Metabolites detected in log-phase ATG1-complemented Candida albicans cells grown in YPD

Candida albicans cells lacking both copies of the autophagy kinase gene ATG1 and carrying ATG1 back on a plasmid were grown in glucose-rich YPD medium and harvested during logarithmic growth. ATG1 encodes the kinase that starts autophagy, the process by which cells digest their own contents for recycling. Polar metabolites were extracted from freeze-dried cells, derivatized with methoxyamine and trimethylsilyl groups, and identified by gas chromatography-mass spectrometry against a spectral and retention-index library.

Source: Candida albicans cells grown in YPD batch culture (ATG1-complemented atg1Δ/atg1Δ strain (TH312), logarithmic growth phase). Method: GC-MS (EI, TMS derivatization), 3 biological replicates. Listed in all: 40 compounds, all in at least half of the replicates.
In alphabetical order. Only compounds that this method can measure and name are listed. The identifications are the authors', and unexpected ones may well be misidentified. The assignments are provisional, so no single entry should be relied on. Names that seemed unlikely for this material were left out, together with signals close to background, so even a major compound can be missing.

3-Hydroxybutyric acid
5-Aminolevulinic acid
5-Aminopentanoic acid
Aconitic acid
Alanine
Asparagine
Aspartic acid
beta-Alanine
Citric acid or Isocitric acid
Ethanolamine
Fumaric acid
GABA
Glutamic acid
Glutamine
Glutaric acid
Glyceric acid
Glycerol
Glycine
Isoleucine
Leucine
Lysine
Malic acid
Mannose or Allose
Ornithine
Pantothenic acid
Phosphate
Phosphoethanolamine
Pipecolic acid
Proline
Pyroglutamic acid
Ribose
Serine
Shikimic acid
Succinic acid
Threonine
trans-4-Hydroxyproline
Tryptophan
Tyrosine
Urea
Valine

Alongside free amino acids, the list includes TCA cycle acids (citrate, aconitate, succinate, fumarate and malate) and glycerol, which yeast cells make from glucose. Identifications rest on library spectra and retention indices; citrate is not separated from isocitrate, nor mannose from allose. Log-phase samples held much less biomass than later time points.